## Fecal metabolites of rats with ANIT-induced cholestasis given high-dose Zhuyu pill or no treatment

Alpha-naphthyl isothiocyanate (ANIT) given orally to male Sprague-Dawley rats injures bile duct epithelium and causes intrahepatic cholestasis. Zhuyu pill is a traditional Chinese formula of Coptis rhizome, rich in protoberberine alkaloids such as berberine and palmatine, and Evodia fruit. Treated rats received 1.2 g/kg of the formula by gavage, six times before and four times after ANIT. Fresh stool collected after the last dose was profiled by untargeted reversed-phase LC-MS in positive ion mode and compared with untreated ANIT rats.

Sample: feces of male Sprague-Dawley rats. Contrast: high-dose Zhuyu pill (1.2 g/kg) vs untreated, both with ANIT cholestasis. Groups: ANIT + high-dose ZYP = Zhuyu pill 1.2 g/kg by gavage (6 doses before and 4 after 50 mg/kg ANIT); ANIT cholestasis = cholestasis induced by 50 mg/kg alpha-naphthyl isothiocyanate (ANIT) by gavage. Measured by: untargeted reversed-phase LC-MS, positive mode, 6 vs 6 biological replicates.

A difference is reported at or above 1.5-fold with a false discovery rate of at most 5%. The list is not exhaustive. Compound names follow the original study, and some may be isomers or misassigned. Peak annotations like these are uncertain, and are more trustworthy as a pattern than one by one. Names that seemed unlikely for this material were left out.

Of 53 compounds compared, 3 were higher and 2 lower in “ANIT + high-dose ZYP” than in “ANIT cholestasis”.

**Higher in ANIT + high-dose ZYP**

| compound | fold change | consistent replicates |
| --- | --- | --- |
| Palmatine | 12000× | 6/6 |
| Limonin | 150× | 6/6 |
| Histamine | 28× | 6/6 |

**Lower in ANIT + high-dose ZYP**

| compound | fold change | consistent replicates |
| --- | --- | --- |
| Serotonin | 1.9× | 6/6 |
| 4-Pyridoxic acid | 1.6× | 6/6 |

The largest increases are palmatine, a Coptis alkaloid, and limonin, a limonoid found in Evodia fruit, so they most likely reflect ingested formula passing through the gut rather than host metabolism. Histamine also rises strongly in treated feces, while serotonin and 4-pyridoxic acid fall modestly. Stool was sampled soon after dosing, so constituents of the formula are expected in treated samples.